## Serum metabolites of non-coffee-drinking adults with knee osteoarthritis (positive-ion LC-MS)

Adults in China with knee osteoarthritis who never drank coffee gave blood, and their serum was profiled by untargeted reverse-phase LC-MS in positive-ion mode. They formed the comparison group in a study asking whether the gut bacterium Prevotella copri, by converting caffeine to paraxanthine, affects bone loss under the joint surface.

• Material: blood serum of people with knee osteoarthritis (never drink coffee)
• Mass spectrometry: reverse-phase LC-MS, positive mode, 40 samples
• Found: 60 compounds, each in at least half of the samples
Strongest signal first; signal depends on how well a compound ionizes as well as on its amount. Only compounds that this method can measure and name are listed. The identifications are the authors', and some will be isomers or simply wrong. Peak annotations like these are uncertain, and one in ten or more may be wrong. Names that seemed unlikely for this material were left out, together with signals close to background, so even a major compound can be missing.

• LPC 16:0
• LPC 18:0
• Carnitine
• LPC 20:4
• Valine
• Tryptophan
• PC 16:0_20:4
• LPC 18:1
• CAR 2:0
• LPC 22:6
• LPC 16:1
• LPC 14:0
• Tyrosine
• Glycerophosphocholine
• LPC 17:0
• CAR 16:0
• N1-Methyl-4-pyridone-3-carboxamide
• CAR 3:0
• CAR 8:0
• CAR 4:0
• LPC 15:0
• 2-Methylbutyrylcarnitine
• Glycochenodeoxycholic acid
• CAR 12:0
• Galactosamine
• 4-Hydroxyproline
• 2-Aminobutyric acid
• Biliverdin
• LPC 20:2
• gamma-Glu-Leu
• CAR 6:0
• Pantothenic acid
• LPE 18:0
• LPE 16:0
• Ala-Ile
• gamma-Glu-Val
• CAR 14:0
• N6,N6,N6-Trimethyllysine
• Glycine
• Ornithine
• Citrulline
• Trimethylamine N-oxide
• LPC 22:4
• Pro-Hyp
• 5-Hydroxyindoleacetic acid
• 7-Methylguanine
• 5'-Methylthioadenosine
• Erythritol
• 1-Methylguanosine
• Retinol
• Caffeine
• 4-Pyridoxic acid
• N-Acetyltryptophan
• Hydroxy-alpha-sanshool
• N1-Acetylspermidine
• Adenosine
• Taurochenodeoxycholic acid
• Theophylline
• Cotinine
• Theobromine

Lysophosphatidylcholines dominate, led by LPC 16:0 and LPC 18:0, alongside free carnitine and a series of acylcarnitines from acetylcarnitine to longer chains. Caffeine, theophylline and theobromine were detected only at low levels, consistent with methylxanthine intake from sources other than coffee, such as tea or chocolate. Cotinine, a nicotine metabolite, and hydroxy-alpha-sanshool, a Sichuan pepper compound, point to tobacco exposure and diet in some participants.